Metabolites in feces of hyperuricemic mice given live Limosilactobacillus fermentum M5e (positive-ion LC-MS)

Mice were made hyperuricemic with hypoxanthine, a purine precursor of urate, plus potassium oxonate, an inhibitor of the urate-degrading enzyme uricase. They were also gavaged with live Limosilactobacillus fermentum M5e, a human-derived strain. The study proposes that the strain's metabolite 4-guanidinobutyric acid activates the transcription factor HNF4α and thereby the intestinal urate exporter ABCG2. Feces were profiled by untargeted reversed-phase LC-MS in positive-ion mode.

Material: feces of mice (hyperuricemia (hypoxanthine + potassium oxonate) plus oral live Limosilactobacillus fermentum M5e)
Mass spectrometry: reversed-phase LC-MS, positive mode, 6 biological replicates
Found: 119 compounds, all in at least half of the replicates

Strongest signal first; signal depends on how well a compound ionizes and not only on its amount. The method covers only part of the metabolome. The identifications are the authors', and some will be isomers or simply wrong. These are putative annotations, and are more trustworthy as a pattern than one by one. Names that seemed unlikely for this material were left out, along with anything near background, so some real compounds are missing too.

Genistein
MG 18:2
Daidzein
9,10-DiHOME
7-Ketodeoxycholic acid
LPE 16:0
LPC 18:0
LPC 18:2
MG 18:1
2-Piperidone
LPC 18:1
Isoleucine
Leu-Pro
Adenosine
Betaine
9-OxoODE
Leu-Val
Palmitoylethanolamide
Leu-Ile
Choline
Phe-Pro
Glutamic acid
Arginine
N-Acetylcadaverine
Pantothenic acid
Ile-Pro
Taurocholic acid
PE 16:0_20:4
Pipecolic acid
CAR 16:0
Kynurenic acid
Ile-Arg
Biliverdin
Leu-Phe
Deoxyadenosine
Creatinine
MG 18:3
1-Methylnicotinamide
N-Acetylputrescine
CAR 14:1
Val-Pro
CAR 14:0
5-Hydroxyindoleacetic acid
Methionine
PC 16:0_20:3
CAR 16:1
LPC 17:0
Proline
CAR 12:0
Nicotinic acid
Glu-Ile
Uric acid
Lysine
Thymine
LPC 20:4
Cer 18:1;O2/16:0
Ile-Lys
LPC 15:0
CAR 2:0
Urocanic acid
4-Guanidinobutanoic acid
Ile-Trp
Ile-Tyr
Uridine
CAR 5:0
Carnitine
CAR 18:2
Gly-Phe
LPC 18:3
Met-Pro
Lys-Gly
Cytidine
His-Leu
LPC 16:1
FA 20:1
Trigonelline
Val-Val
Stachydrine
CAR 10:0
Uracil
Aspartic acid
Ala-Val
LPC 20:3
Isovalerylglycine
FA 20:4
Gln-Leu
Cytosine
Lys-Phe
Pyridoxamine
His-Phe
7-Methyladenine
Phe-Ala
Citrulline
3-Methylhistamine
1-Methyladenosine
Nicotinamide
Alanine
Indolelactic acid
LPC 22:6
MG 16:0
Cer 18:1;O2/18:0
Histamine
Trehalose
Daidzin
Xanthurenic acid
5-Methylcytosine
Pyridoxine
Ala-Pro
7-Methylguanosine
Deoxyinosine
LPC 20:5
5'-Methylthioadenosine
His-Pro
Methylimidazoleacetic acid
Lys-Tyr
Pheophorbide A
Indole-3-acetic acid
4-Pyridoxic acid
His-Tyr

Genistein and daidzein rank among the top compounds. They are the aglycone forms of soy isoflavones, released from dietary glycosides by bacterial β-glucosidases. 4-Guanidinobutanoic acid is detected here at a modest intensity rank.